## Polar metabolites detected by HILIC LC-MS (negative mode) in mouse brown adipocytes before and after norepinephrine

Immortalized mouse brown preadipocytes were differentiated in culture and stimulated with norepinephrine, which activates beta-adrenergic signalling, releasing fatty acids from stored triglyceride through lipolysis and driving UCP1-dependent heat production. Cells were extracted in cold methanol before stimulation and at several times up to a day afterwards, and polar compounds were separated by hydrophilic interaction chromatography with negative-mode mass spectrometry. The page lists compounds named across all time points together.

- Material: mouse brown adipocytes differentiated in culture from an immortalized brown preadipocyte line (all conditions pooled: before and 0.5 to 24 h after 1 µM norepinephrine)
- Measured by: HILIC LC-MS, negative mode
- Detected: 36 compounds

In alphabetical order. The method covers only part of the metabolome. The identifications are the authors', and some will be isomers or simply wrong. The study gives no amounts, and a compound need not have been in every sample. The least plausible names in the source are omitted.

2-Oxovaleric acid; 2-Phosphoglyceric acid; 5'-Methylthioadenosine; Adenine; ADP; AMP; Arachidonic acid; ATP; Capric acid; Fructose 6-phosphate; Glucose; Glutamic acid; Ketoleucine; Leucine; Linoleic acid; Methionine; Myristic acid; N-Acetylglutamic acid; N-Acetylserine; NAD+; Oleic acid; Palmitic acid.
Phenylalanine; Proline; S-Adenosylhomocysteine; Stearic acid; Threonic acid; Threonine; Tyrosine; UDP-N-acetylgalactosamine; UMP; Uridine; UTP; Valine; Xanthine; Xanthosine.

Alongside amino acids and nucleotides, the list includes several long-chain free fatty acids (palmitic, stearic, oleic, linoleic, arachidonic), the kind of products that lipolysis releases. Adenine nucleotides and NAD+ are easily degraded during extraction, so their detection depends on rapid quenching.